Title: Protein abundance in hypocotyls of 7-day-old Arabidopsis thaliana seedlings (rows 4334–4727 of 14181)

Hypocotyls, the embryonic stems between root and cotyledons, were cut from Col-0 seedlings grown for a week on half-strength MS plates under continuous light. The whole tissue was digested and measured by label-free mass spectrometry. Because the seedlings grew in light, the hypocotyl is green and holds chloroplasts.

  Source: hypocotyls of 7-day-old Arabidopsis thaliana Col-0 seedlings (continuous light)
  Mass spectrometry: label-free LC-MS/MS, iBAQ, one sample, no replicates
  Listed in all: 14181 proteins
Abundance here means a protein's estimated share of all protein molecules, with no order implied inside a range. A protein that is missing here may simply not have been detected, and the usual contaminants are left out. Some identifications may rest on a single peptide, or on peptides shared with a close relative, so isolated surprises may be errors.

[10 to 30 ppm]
gene name	accession	name
2ODDC23.1	Q84MB6	Homoarginine-6-hydroxylase 2-ODD-C23.1
ABC1K3	Q9MA15	Protein ACTIVITY OF BC1 COMPLEX KINASE 3, chloroplastic
ABC1K8	Q93Y08	Protein ACTIVITY OF BC1 COMPLEX KINASE 8, chloroplastic
ABCB4	O80725	ABC transporter B family member 4
ABCC8	Q8LGU1	ABC transporter C family member 8
ABCG7	Q9ZU35	ABC transporter G family member 7
ACA2	O81108	Calcium-transporting ATPase 2, plasma membrane-type
ACH2	F4HU51	Acyl-CoA hydrolase 2
ACR3	O49285	ACT domain-containing protein ACR3
ACT11	P53496	Actin-11
ADT2	Q9SSE7	Arogenate dehydratase/prephenate dehydratase 2, chloroplastic
AHP2	Q9ZNV8	Histidine-containing phosphotransfer protein 2
AL3	Q9M2B4	PHD finger protein ALFIN-LIKE 3
AL7	Q8LA16	PHD finger protein ALFIN-LIKE 7
ALAAT2	Q9LDV4	Alanine aminotransferase 2, mitochondrial
ALIS3	Q9SLK2	ALA-interacting subunit 3
ANN3	Q9SE45	Annexin D3
APUM2	Q9ZW06	Pumilio homolog 2
APY1	Q9SQG2	Apyrase 1
ARAC3	Q38912	Rac-like GTP-binding protein ARAC3
ARASP	O80885	Membrane metalloprotease ARASP, chloroplastic
ARC6	Q9FIG9	Protein ACCUMULATION AND REPLICATION OF CHLOROPLASTS 6, chloroplastic
ASN3	Q9LFU1	Asparagine synthetase [glutamine-hydrolyzing] 3
At1g06440	AT1G06440	(thale cress) hypothetical protein
At1g06640	Q9C5K7	1-aminocyclopropane-1-carboxylate oxidase homolog 2
At1g07700	Q9C5C5	Thioredoxin-like 4, chloroplastic
At1g08940	O04035	Phosphoglycerate mutase-like protein AT74H
At1g13820	AT1G13820	Alpha/beta-Hydrolases superfamily protein
At1g16210	AT1G16210	Coiled-coil domain-containing protein
At1g17200	Q8VZQ3	CASP-like protein 2A1
At1g20760	AT1G20760	Uncharacterized protein At1g20760
At1g20770	AT1G20770	Vacuolar ATPase assembly protein VMA22
At1g21350	AT1G21350	At1g21350
At1g21500	AT1G21500	(thale cress) hypothetical protein
At1g22800	O80543	Putative methyltransferase At1g22800, mitochondrial
At1g23180	AT1G23180	ARM repeat superfamily protein
At1g24610	AT1G24610	(thale cress) hypothetical protein
AT1G25211	AT1G25211	
AT1G25570	AT1G25570	
At1g26300	AT1G26300	BSD domain-containing protein
At1g26450	Q9FZD0	Carbohydrate-binding X8 domain-containing protein
At1g26690	Q9LQY3	Transmembrane emp24 domain-containing protein p24delta9
At1g28670	Q38894	GDSL esterase/lipase At1g28670
At1g29090	AT1G29090	Uncharacterized protein
At1g33470	AT1G33470	RNA-binding (RRM/RBD/RNP motifs) family protein
At1g33780	AT1G33780	Electron transporter, putative (DUF179)
AT1G34220	AT1G34220	
At1g48200	AT1G48200	At1g48200
At1g55265	AT1G55265	Uncharacterized protein
At1g62780	AT1G62780	Dimethylallyl, adenosine tRNA methylthiotransferase
At1g63010	Q2V4F9	SPX domain-containing membrane protein At1g63010
At1g64880	AT1G64880	S5 DRBM domain-containing protein
AT1G65540	AT1G65540	
At1g67360	Q9FYF7	REF/SRPP-like protein At1g67360
At1g74460	Q9CA68	GDSL esterase/lipase At1g74460
At1g75460	AT1G75460	ATP-dependent protease La (LON) domain protein
At1g77122	AT1G77122	At1g77122
At1g78260	AT1G78260	RNA-binding (RRM/RBD/RNP motifs) family protein
At1g80180	Q9SSC1	MAPK kinase substrate protein At1g80180
At2g01630	Q9ZU91	Glucan endo-1,3-beta-glucosidase 3
At2g03640	AT2G03640	At2g03640
At2g04690	AT2G04690	Pyridoxamine 5'-phosphate oxidase family protein
At2g15860	AT2G15860	DUF7798 domain-containing protein
AT2G18740	AT2G18740	
At2g19780	AT2G19780	Cell wall hydroxyproline-rich glycoprotein
At2g23540	O80470	GDSL esterase/lipase At2g23540
At2g23820	AT2G23820	5'-deoxynucleotidase
At2g32850	AT2G32850	non-specific serine/threonine protein kinase
At2g37400	AT2G37400	Uncharacterized protein
At2g37990	Q9SH88	Ribosome biogenesis regulatory protein homolog
At2g38610	Q9ZVI3	KH domain-containing protein At2g38610
At2g38840	AT2G38840	Putative guanylate binding protein
At2g42770	AT2G42770	Expressed protein
At2g46780	AT2G46780	RRM domain-containing protein
At3g01980	AT3G01980	NAD(P)-binding Rossmann-fold superfamily protein
At3g03570	AT3G03570	(thale cress) hypothetical protein
At3g05180	Q9MAA1	GDSL esterase/lipase At3g05180
At3g05500	Q9MA63	REF/SRPP-like protein At3g05500
At3g06770	AT3G06770	Pectin lyase-like superfamily protein
At3g07170	AT3G07170	AT3G07170 protein
At3g07180	AT3G07180	GPI transamidase component PIG-S-like protein
AT3G07750	AT3G07750	
At3g08930	Q9SR93	LIMR family protein At3g08930
At3g09540	AT3G09540	Pectate lyase
AT3G09980	AT3G09980	
At3g10130	Q9SR77	Heme-binding-like protein At3g10130, chloroplastic
At3g10840	AT3G10840	Alpha/beta-Hydrolases superfamily protein
At3g12080	AT3G12080	Uncharacterized protein At3g12080
At3g13160	Q9LK57	Small ribosomal subunit protein mS79 (rPPR3b)
At3g15180	AT3G15180	ARM repeat superfamily protein
AT3G15480	AT3G15480	
At3g16560	Q9LUS8	Probable protein phosphatase 2C 40
At3g17350	AT3G17350	non-specific serine/threonine protein kinase
At3g19950	Q8LPN7	E3 ubiquitin-protein ligase RING1-like
At3g20670	Q9LHQ5	Probable histone H2A.2
At3g21215	AT3G21215	RRM domain-containing protein
At3g21360	Q9LIG0	Clavaminate synthase-like protein At3g21360
At3g23450	AT3G23450	Uncharacterized protein At3g23450
At3g23760	AT3G23760	(thale cress) hypothetical protein
At3g26560	Q38953	Probable pre-mRNA-splicing factor ATP-dependent RNA helicase DEAH5
At3g27500	AT3G27500	Cysteine/Histidine-rich C1 domain family protein
At3g27930	AT3G27930	Beta-galactosidase
At3g48380	Q9STL8	Probable Ufm1-specific protease
AT3G48720	AT3G48720	
At3g50560	AT3G50560	AT3g50560/T20E23_160
AT3G51610	AT3G51610	
At3g52920	AT3G52920	Uncharacterized protein At3g52920
At3g53560	AT3G53560	Uncharacterized protein
At3g55020	AT3G55020	Ypt/Rab-GAP domain of gyp1p superfamily protein
AT3G57000	AT3G57000	
At3g57790	AT3G57790	Pectin lyase-like superfamily protein
At3g58600	AT3G58600	Adaptin ear-binding coat-associated protein 1 NECAP-1
AT3G62840	AT3G62840	
At3g63260	AT3G63260	non-specific serine/threonine protein kinase
At4g01290	AT4G01290	Uncharacterized protein At4g01290
AT4G02120	AT4G02120	
At4g03120	Q56XE4	U1 small nuclear ribonucleoprotein C
At4g05090	Q9M0Y6	Putative 3'(2'),5'-bisphosphate nucleotidase, mitochondrial
At4g15620	O23413	CASP-like protein 1E2
At4g15930	AT4G15930	Dynein light chain
At4g17370	AT4G17370	Oxidoreductase family protein
At4g17610	AT4G17610	tRNA (guanosine(18)-2'-O)-methyltransferase TARBP1
At4g19150	AT4G19150	Ankyrin repeat family protein
AT4G20760	AT4G20760	
At4g24805	AT4G24805	(thale cress) hypothetical protein
At4g26860	AT4G26860	Pyridoxal phosphate homeostasis protein
At4g29360	Q8VYE5	Glucan endo-1,3-beta-glucosidase 12
At4g31460	AT4G31460	Large ribosomal subunit protein bL28m
At4g32605	AT4G32605	AT4G32605 protein
At4g33400	AT4G33400	Dem-like protein
At4g33540	AT4G33540	Metallo-beta-lactamase family protein
At4g34950	AT4G34950	Uncharacterized protein
At4g36210	AT4G36210	Transmembrane/coiled-coil protein (DUF726)
At4g36440	AT4G36440	G-protein coupled receptor
At4g37660	AT4G37660	AT4g37660/F19F18_150
At4g38040	AT4G38040	AT4G38040 protein
At4g39510	AT4G39510	(thale cress) hypothetical protein
At4g40042	AT4G40042	Signal peptidase complex subunit 1
At5g02740	AT5G02740	Uncharacterized protein At5g02740
At5g02890	AT5G02890	HXXXD-type acyl-transferase family protein
At5g03610	Q9LZS7	GDSL esterase/lipase At5g03610
At5g05210	AT5G05210	AT5g05210/K2A11_8
At5g06220	AT5G06220	Uncharacterized protein At5g06220
AT5G08450	AT5G08450	
At5g10070	AT5G10070	18S rRNA aminocarboxypropyltransferase
At5g11240	AT5G11240	Uncharacterized protein At5g11240
At5g15640	AT5G15640	Mitochondrial substrate carrier family protein
At5g16870	AT5G16870	peptidyl-tRNA hydrolase
At5g17670	AT5G17670	GPI inositol-deacylase
At5g19100	AT5G19100	Eukaryotic aspartyl protease family protein
At5g19630	AT5G19630	Alpha/beta-Hydrolases superfamily protein
At5g20400	AT5G20400	(thale cress) hypothetical protein
AT5G22460	AT5G22460	
At5g25940	AT5G25940	Nodulin-like protein
At5g27670	Q94F49	Probable histone H2A.5
At5g35735	Q9FKH6	Cytochrome b561 and DOMON domain-containing protein At5g35735
At5g35970	AT5G35970	AT5G35970 protein
At5g38890	AT5G38890	At5g38890
At5g38990	Q9FID9	Probable receptor-like protein kinase At5g38990
At5g40020	AT5G40020	Thaumatin-like protein
AT5G42000	AT5G42000	
At5g42770	AT5G42770	(thale cress) hypothetical protein
At5g44550	Q9FI10	CASP-like protein 1B1
At5g44730	AT5G44730	(thale cress) hypothetical protein
At5g45160	Q9FKE9	Protein ROOT HAIR DEFECTIVE 3 homolog 2
At5g50100	Q8W485	Uncharacterized protein At5g50100, chloroplastic
At5g53180	Q9FGL9	Polypyrimidine tract-binding protein homolog 2
At5g53860	AT5G53860	Uncharacterized protein At5g53860
At5g57950	AT5G57950	PDZ domain-containing protein
At5g58300	Q9LVM0	Probable inactive receptor kinase At5g58300
At5g64130	AT5G64130	(thale cress) hypothetical protein
At5g66590	AT5G66590	(thale cress) hypothetical protein
At5g67290	AT5G67290	Uncharacterized protein At5g67290
ATAB2	Q9SFB3	Protein TAB2 homolog, chloroplastic
ATL68	Q9M313	RING-H2 finger protein ATL68
ATO	Q9FG01	Splicing factor SF3a60 homolog
ATP6-2	P92547	ATP synthase subunit a-2
B'GAMMA	Q8RW96	Serine/threonine protein phosphatase 2A 59 kDa regulatory subunit B' gamma isoform
BAM1	Q9LIR6	Beta-amylase 1, chloroplastic
BETAC-AD	O81742	Beta-adaptin-like protein C
BGAL6	Q9FFN4	Beta-galactosidase 6
BHP	Q93Z30	Serine/threonine-protein kinase 12
BOP1	F4IH25	Ribosome biogenesis protein BOP1 homolog
BRIX1-2	Q9C928	Ribosome biogenesis protein BRX1 homolog 2
BUB3.1	Q9LJN8	Mitotic checkpoint protein BUB3.1
CAMTA5	O23463	Calmodulin-binding transcription activator 5
CAR7	Q9SSL1	Protein C2-DOMAIN ABA-RELATED 7
CASP	Q9LS42	Protein CASP
CBL3	Q8LEM7	Calcineurin B-like protein 3
CBP20	Q9XFD1	Nuclear cap-binding protein subunit 2
CCR4-2	Q9M2F8	Carbon catabolite repressor protein 4 homolog 2
CHMP1B	Q9SSM4	ESCRT-related protein CHMP1B
CHUP1	Q9LI74	Protein CHUP1, chloroplastic
CK1	Q9M9H6	Probable choline kinase 1
CLAMT	O23234	Carlactonoate CLA methyltransferase
CLC-C	Q96282	Chloride channel protein CLC-c
COG3	F4HQ84	Conserved oligomeric Golgi complex subunit 3
COG4	Q8L838	Conserved oligomeric Golgi complex subunit 4
COPT6	Q8GWP3	Copper transporter 6
CPSF100	Q9LKF9	Cleavage and polyadenylation specificity factor subunit 2
CPSF160	Q9FGR0	Cleavage and polyadenylation specificity factor subunit 1
CSU1	Q9SY88	E3 ubiquitin-protein ligase CSU1
CUL4	Q8LGH4	Cullin-4
CUTA	P93009	Protein CutA, chloroplastic
CYP71B37	Q9LIP3	Cytochrome P450 71B37
CYP79F2	Q9FUY7	Hexahomomethionine N-hydroxylase
CYP97B3	O23365	Cytochrome P450 97B3, chloroplastic
DAPB2	Q8LB01	4-hydroxy-tetrahydrodipicolinate reductase 2, chloroplastic
DDB1B	O49552	DNA damage-binding protein 1b
DEK2	Q84JB7	DEK domain-containing chromatin-associated protein 2
DGK5	Q9C5E5	Diacylglycerol kinase 5
DRT101	P57750	Phosphoacetylglucosamine mutase
EBS	F4JL28	Chromatin remodeling protein EBS
ECT3	F4K1Z0	YTH domain-containing protein ECT3
EIN2	Q9S814	Ethylene-insensitive protein 2
ELM1	Q93YN4	Mitochondrial fission protein ELM1
EXPA13	Q9M9P0	Expansin-A13
FACT	Q9FFQ7	Fatty alcohol:caffeoyl-CoA acyltransferase
FC2	O04921	Ferrochelatase-2, chloroplastic
FIB2	Q94AH9	rRNA 2'-O-methyltransferase fibrillarin 2
FIM5	Q9FKI0	Fimbrin-5
FIP37	Q9ZSZ8	FKBP12-interacting protein of 37 kDa
FIS1A	Q9M1J1	Mitochondrial fission 1 protein A
FIS1B	Q94CK3	Mitochondrial fission 1 protein B
FKBP42	Q9LDC0	Peptidyl-prolyl cis-trans isomerase FKBP42
FKGP	Q9LNJ9	Bifunctional fucokinase/GDP-fucose pyrophosphorylase
FLN1	Q9M394	Fructokinase-like 1, chloroplastic
FTRA1	Q9FHL4	Ferredoxin-thioredoxin reductase subunit A1, chloroplastic
FTSH12	Q9SAJ3	ATP-dependent zinc metalloprotease FTSH 12, chloroplastic
FTSHI4	F4KF14	Probable inactive ATP-dependent zinc metalloprotease FTSHI 4, chloroplastic
FTSHI5	F4J3N2	Probable inactive ATP-dependent zinc metalloprotease FTSHI 5, chloroplastic
GAUT7	Q9ZVI7	Probable galacturonosyltransferase 7
GH3.3	O22190	Indole-3-acetic acid-amido synthetase GH3.3
GID8	Q84WK5	Protein GID8 homolog
GNL1	Q9FLY5	ARF guanine-nucleotide exchange factor GNL1
GPX3	O22850	Probable glutathione peroxidase 3, mitochondrial
GSTU1	Q9ZW30	Glutathione S-transferase U1
GSTU26	Q9SHH8	Glutathione S-transferase U26
GT7	O81007	Putative glycosyltransferase 7
HCC1	Q8VYP0	Protein SCO1 homolog 1, mitochondrial
HDA19	O22446	Histone deacetylase 19
HEMA1	P42804	Glutamyl-tRNA reductase 1, chloroplastic
HEMA2	P49294	Glutamyl-tRNA reductase 2, chloroplastic
HMGB2	O49596	High mobility group B protein 2
HOS15	Q9FN19	WD40 repeat-containing protein HOS15
IAR1	Q9M647	IAA-alanine resistance protein 1
IMK2	Q9SCT4	Probably inactive leucine-rich repeat receptor-like protein kinase IMK2
INVB	Q9SW48	Probable alkaline/neutral invertase B
IWS1	F4ICK8	Protein IWS1 homolog 1
JAL41	Q9FGC5	Jacalin-related lectin 41
JAR1	Q9SKE2	Jasmonoyl--L-amino acid synthetase JAR1
KEA3	Q9M0Z3	K(+) efflux antiporter 3, chloroplastic
KEU	Q9C5X3	SNARE-interacting protein KEULE
KIN11	P92958	SNF1-related protein kinase catalytic subunit alpha KIN11
KINB1	Q84VQ1	SNF1-related protein kinase regulatory subunit beta-1
LACS2	Q9XIA9	Long chain acyl-CoA synthetase 2
LCD	Q9M1R1	L-cysteine desulfhydrase
LCMT1	Q8VY08	Leucine carboxyl methyltransferase 1 homolog
LIG1	Q42572	DNA ligase 1
LOG8	Q84MC2	Cytokinin riboside 5'-monophosphate phosphoribohydrolase LOG8
LRR1	Q9FPJ5	Leucine-rich repeat protein 1
LSG1-2	Q9SJF1	GTPase LSG1-2
LSM6A	Q9M1Z3	Sm-like protein LSM6A
LTD	Q8VY88	Protein LHCP TRANSLOCATION DEFECT
LTO1	Q8L540	Thiol-disulfide oxidoreductase LTO1
LTPG16	Q94AX3	Non-specific lipid transfer protein GPI-anchored 16
LYM3	Q6NPN4	LysM domain-containing GPI-anchored protein 3
MBF1A	Q9SJI8	Multiprotein-bridging factor 1a
Mge1	Q9FLP3	GrpE protein homolog 1, mitochondrial
MLP165	Q9C7I7	MLP-like protein 165
MNS2	Q8H116	Mannosyl-oligosaccharide 1,2-alpha-mannosidase MNS2
MOR1	Q94FN2	Protein MOR1
MORF5	Q9C7Y2	Multiple organellar RNA editing factor 5, chloroplastic/mitochondrial
MRPL11	AT4G35490	
MSSP1	Q96290	Monosaccharide-sensing protein 1
MURE	F4I3P9	UDP-N-acetylmuramoyl-L-alanyl-D-glutamate--2,6-diaminopimelate ligase MurE homolog, chloroplastic
NAA20	Q8LGI8	N-terminal acetyltransferase B complex catalytic subunit NAA20
NAC081	Q9C598	Protein ATAF2
NAPRT2	Q84WV8	Nicotinate phosphoribosyltransferase 2
ndhF	P56752	NAD(P)H-quinone oxidoreductase subunit 5, chloroplastic
NDT2	Q8RWA5	Nicotinamide adenine dinucleotide transporter 2, mitochondrial
NHX1	Q68KI4	Sodium/hydrogen exchanger 1
NIT4	P46011	Bifunctional nitrilase/nitrile hydratase NIT4
NOI4	O22633	Protein NOI4
NOL	Q8LEU3	Chlorophyll(ide) b reductase NOL, chloroplastic
NRPB10	Q8LFJ6	DNA-directed RNA polymerases II, IV and V subunit 10
NUDT2	Q94B74	Nudix hydrolase 2
NUP54	Q8GYF7	Nuclear pore complex protein NUP54
OFUT1	Q8W486	O-fucosyltransferase 1
OPR2	Q8GYB8	12-oxophytodienoate reductase 2
OR	Q9FKF4	Protein ORANGE, chloroplastic
P4H3	Q9LN20	Probable prolyl 4-hydroxylase 3
P4H7	Q8L970	Probable prolyl 4-hydroxylase 7
PA200	F4JC97	Proteasome activator subunit 4
PATROL1	Q8RX56	Protein unc-13 homolog
PCNA2	Q9ZW35	Proliferating cell nuclear antigen 2
PDE338	Q9M9H4	Protein PIGMENT DEFECTIVE 338, chloroplastic
PDIL5-3	Q9LJU2	Protein disulfide-isomerase 5-3
PDPK1	Q9XF67	3-phosphoinositide-dependent protein kinase 1
PEP	Q9SZH4	RNA-binding KH domain-containing protein PEPPER
PER51	Q9SZE7	Peroxidase 51
PES	Q9LYK7	Pescadillo homolog
PFD5	P57742	Prefoldin subunit 5
PGL1	Q9LMX8	Probable 6-phosphogluconolactonase 1
PGPS1	O80952	CDP-diacylglycerol--glycerol-3-phosphate 3-phosphatidyltransferase 1, chloroplastic/mitochondrial
PHOX4	F4JTI1	Protein PHOX4
PIRL4	Q9SVW8	Plant intracellular Ras-group-related LRR protein 4
PME1	Q43867	Pectinesterase 1
PME31	Q9LVQ0	Pectinesterase 31
PME46	Q9FF78	Probable pectinesterase/pectinesterase inhibitor 46
PME51	Q9LXD9	Probable pectinesterase/pectinesterase inhibitor 51
POSF21	Q04088	Probable transcription factor PosF21
PP16-2	Q9C8S6	16 kDa phloem protein 2
PP2A2	Q07098	Serine/threonine-protein phosphatase PP2A-2 catalytic subunit
PP2A5	O04951	Serine/threonine-protein phosphatase PP2A-5 catalytic subunit
PPA4	Q9LFF9	Soluble inorganic pyrophosphatase 4
PTAC10	F4JF21	Protein PLASTID TRANSCRIPTIONALLY ACTIVE 10
PTAC12	F4IHY7	Protein PLASTID TRANSCRIPTIONALLY ACTIVE 12, chloroplastic
PTAC2	Q9S7Q2	Pentatricopeptide repeat-containing protein At1g74850, chloroplastic
PUB42	Q9CAA7	Putative U-box domain-containing protein 42
PUX7	Q94JZ8	Plant UBX domain-containing protein 7
PVA22	B9DHD7	Vesicle-associated protein 2-2
PXN	O04200	Peroxisomal nicotinamide adenine dinucleotide carrier
QUA2	Q9C9Q8	Probable pectin methyltransferase QUA2
RABD2A	P28188	Ras-related protein RABD2a
RABE1A	O24466	Ras-related protein RABE1a
RBL2	Q9CAN1	RHOMBOID-like protein 2
RH14	Q8H136	DEAD-box ATP-dependent RNA helicase 14
RH20	Q9C718	DEAD-box ATP-dependent RNA helicase 20
RLP26	O49328	Receptor like protein 26
RLPH2	Q9SR62	Tyrosine-protein phosphatase RLPH2
RPA2B	Q8LFJ8	Replication protein A 32 kDa subunit B
RPL26B	Q9FJX2	Large ribosomal subunit protein uL24y
RPN8B	Q9C774	26S proteasome non-ATPase regulatory subunit 7 homolog B
rpoC2	P56764	DNA-directed RNA polymerase subunit beta''
RPS15AD	Q9LX88	Small ribosomal subunit protein uS8x
RPS29A	Q680P8	Small ribosomal subunit protein uS14z/uS14y/uS14x
RPS5B	P51427	Small ribosomal subunit protein uS7y
RS2Z32	Q9FYB7	Serine/arginine-rich splicing factor RS2Z32
RS2Z33	Q8VYA5	Serine/arginine-rich splicing factor RS2Z33
RS31	P92964	Serine/arginine-rich splicing factor RS31
RTM2	Q9M670	Protein RESTRICTED TEV MOVEMENT 2
RTNLB6	Q6DBN4	Reticulon-like protein B6
SAE1B-2	AT5G50680	
SEC1A	Q9LPC3	Berberine bridge enzyme-like 1
SEC23E	Q9LUG1	Protein transport protein SEC23 E
SEH1	Q93VR9	Protein SEH1
SGR6	F4IP13	Protein SHOOT GRAVITROPISM 6
SH3P3	Q8L7W0	SH3 domain-containing protein 3
SKIP	O80653	SNW/SKI-interacting protein
SMC3	Q56YN8	Structural maintenance of chromosomes protein 3
SOT12	P52839	Cytosolic sulfotransferase 12
SPPL3	Q4V3B8	Signal peptide peptidase-like 3
SS2	Q9MAC8	Starch synthase 2, chloroplastic/amyloplastic
SSL1	F4IJZ6	Protein STRICTOSIDINE SYNTHASE-LIKE 1
SSL11	P92976	Protein STRICTOSIDINE SYNTHASE-LIKE 11
STL2	Q9SCN0	Probable glycosyltransferase STELLO2
STN8	Q9LZV4	Serine/threonine-protein kinase STN8, chloroplastic
STR18	Q9FKW8	Thiosulfate sulfurtransferase 18
SYP121	Q9ZSD4	Syntaxin-121
SYP51	Q9SA23	Syntaxin-51
TBL9	Q9FFZ4	Protein trichome birefringence-like 9
TCP22	Q9C7G4	Transcription factor TCP22
TET7	Q9SUD4	Tetraspanin-7
TFCE	Q8GRL7	Tubulin-folding cofactor E
THA2	Q9FPH3	Probable low-specificity L-threonine aldolase 2
TIF4A-3	Q9CAI7	Eukaryotic initiation factor 4A-3
TOC132	Q9SLF3	Translocase of chloroplast 132, chloroplastic
TOPP3	P48483	Serine/threonine-protein phosphatase PP1 isozyme 3
TOZ	Q9LFE2	Protein TORMOZ EMBRYO DEFECTIVE
TRM112B	Q9C9R3	Multifunctional methyltransferase subunit TRM112 homolog B
TRX9	Q9C9Y6	Thioredoxin H9
UGE3	Q8LDN8	Bifunctional UDP-glucose 4-epimerase and UDP-xylose 4-epimerase 3
UGT72D1	Q9ZU72	UDP-glycosyltransferase 72D1
UGT84A2	Q9LVF0	UDP-glycosyltransferase 84A2
UGT92A1	Q9LXV0	UDP-glycosyltransferase 92A1
UKL3	Q8VYB2	Uridine kinase-like protein 3
UPF2	F4IUX6	Regulator of nonsense transcripts UPF2
URE	Q9SR52	Urease
VAMP727	Q9M376	Vesicle-associated membrane protein 727
VHA-a1	Q8RWZ7	V-type proton ATPase subunit a1
VHA-E3	P0CAN7	V-type proton ATPase subunit E3
VPS54	F4JT76	Vacuolar protein sorting-associated protein 54, chloroplastic
WAVH2	Q0WQX9	Probable E3 ubiquitin-protein ligase WAVH2
WDL4	Q9SJ62	Protein WVD2-like 4
WDR26	Q9FNN2	WD repeat-containing protein 26 homolog
WEB1	O48724	Protein WEAK CHLOROPLAST MOVEMENT UNDER BLUE LIGHT 1
XCT	Q8H110	Protein XAP5 CIRCADIAN TIMEKEEPER
XK1	Q8L794	D-ribulose kinase
XTH19	Q9M0D1	Xyloglucan endotransglucosylase/hydrolase protein 19
XXT1	Q9LZJ3	Xyloglucan 6-xylosyltransferase 1
XXT5	Q9CA75	Probable xyloglucan 6-xylosyltransferase 5
YAO	Q9M0V4	U3 snoRNP-associated protein-like YAO
ycf2-A	P56786	Protein Ycf2